TG 60:2

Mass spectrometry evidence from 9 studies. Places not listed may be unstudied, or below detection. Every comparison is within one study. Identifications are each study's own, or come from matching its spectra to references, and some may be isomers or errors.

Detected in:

• blood plasma (Homo sapiens)  2 studies
• whole body (Anopheles coluzzii with Plasmodium falciparum)  1 study
• seed (Chenopodium album)  1 study
• seed (Chenopodium formosanum)  1 study
• seed (Chenopodium quinoa)  1 study
• kidney marrow (Danio rerio)  1 study
• breast milk (Homo sapiens)  1 study
• blood serum (Homo sapiens)  1 study
• esophageal squamous cell carcinoma cells (Homo sapiens)  1 study
• ocean water column (microbial community)  1 study